Title: CL 76:11

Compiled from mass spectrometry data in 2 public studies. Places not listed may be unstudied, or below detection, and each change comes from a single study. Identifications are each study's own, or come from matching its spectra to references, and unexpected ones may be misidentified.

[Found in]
  skin fibroblasts (Homo sapiens)  1 study
  heart (Mus musculus)  1 study
  RAW264.7 cells (Mus musculus)  1 study

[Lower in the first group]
  heart of mice; Taz knockout vs wild type, both on control chow: 84-fold (n=6)